## Intracellular metabolites of Prochlorococcus strains MIT0801 (LLI) versus MIT9301 (HLII) at 10 µmol photons/m²/s

Two Prochlorococcus strains from different ecotypes were grown axenically in nutrient-replete seawater medium at the same low light level. MIT0801 represents the low-light LLI ecotype, common at mid-euphotic depths, and MIT9301 the high-light HLII ecotype of surface waters. Cells were filtered in exponential growth and extracted with cold solvent. Targeted metabolites were measured by triple quadrupole LC-MS in positive mode.

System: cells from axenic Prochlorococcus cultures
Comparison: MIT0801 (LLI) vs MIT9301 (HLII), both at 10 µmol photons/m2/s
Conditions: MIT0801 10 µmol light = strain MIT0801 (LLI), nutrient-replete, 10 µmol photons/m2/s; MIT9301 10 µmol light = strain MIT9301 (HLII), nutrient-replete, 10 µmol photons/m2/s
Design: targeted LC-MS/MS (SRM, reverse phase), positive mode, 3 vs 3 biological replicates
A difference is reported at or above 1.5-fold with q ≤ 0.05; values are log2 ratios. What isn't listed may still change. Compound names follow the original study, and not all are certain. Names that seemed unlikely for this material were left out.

Of 12 compounds compared, 6 were higher and none lower in “MIT0801 10 µmol light” than in “MIT9301 10 µmol light”.

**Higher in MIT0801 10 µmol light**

| name | log2 ratio | consistent replicates | q |
| --- | --- | --- | --- |
| Glutamine | +3.6 | 3/3 | 0.002 |
| Tryptophan | +2.8 | 3/3 | 0.002 |
| NADH | +2.5 | 2/2 | 0.03 |
| Proline | +1.7 | 3/3 | 0.05 |
| S-Adenosylhomocysteine | +1.2 | 3/3 | 0.03 |
| Tyrosine | +1.1 | 3/3 | 0.03 |

Glutamine shows the largest difference, higher in MIT0801. Glutamine is the first product of ammonium assimilation by glutamine synthetase. The aromatic amino acids tryptophan and tyrosine, and the reduced cofactor NADH, are also higher in MIT0801.